Lipids of intraperitoneal (gizzard) adipose tissue from adult female Tianfu geese

Visceral fat attached to the gizzard was collected from adult female Tianfu geese. In birds, this intraperitoneal depot is the main visceral fat store. Extracts were analysed by untargeted reversed-phase LC-MS in negative-ion mode, which favours free fatty acids and phospholipids over triglycerides.

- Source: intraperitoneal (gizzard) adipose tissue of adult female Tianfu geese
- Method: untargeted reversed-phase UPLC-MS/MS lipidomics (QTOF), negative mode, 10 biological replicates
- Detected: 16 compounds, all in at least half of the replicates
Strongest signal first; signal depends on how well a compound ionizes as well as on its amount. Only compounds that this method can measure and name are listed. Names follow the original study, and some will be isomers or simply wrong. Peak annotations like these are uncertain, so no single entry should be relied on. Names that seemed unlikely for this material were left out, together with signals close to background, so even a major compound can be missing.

{"name": "Oleic acid", "found_in": "10/10"}
{"name": "PS 18:0_20:4", "found_in": "10/10"}
{"name": "Linoleic acid", "found_in": "10/10"}
{"name": "LPE 18:0", "found_in": "10/10"}
{"name": "PE P-18:0_22:6", "found_in": "10/10"}
{"name": "Taurine", "found_in": "10/10"}
{"name": "Stearic acid", "found_in": "10/10"}
{"name": "PE 16:0_18:2", "found_in": "10/10"}
{"name": "LPE 18:1", "found_in": "10/10"}
{"name": "Palmitic acid", "found_in": "10/10"}
{"name": "LPI 18:0", "found_in": "9/10"}
{"name": "PE P-18:0/22:4", "found_in": "9/10"}
{"name": "alpha-Linolenic acid", "found_in": "9/10"}
{"name": "9,10-DiHOME", "found_in": "10/10"}
{"name": "PA 18:1_18:1", "found_in": "9/10"}
{"name": "Palmitoleic acid", "found_in": "10/10"}

Free oleic acid stands well above everything else, followed by a stearoyl-arachidonoyl phosphatidylserine and free linoleic acid. Taurine, a small polar compound carried into the extract, ranks among the more intense signals. Storage triglycerides are largely invisible in this ion mode.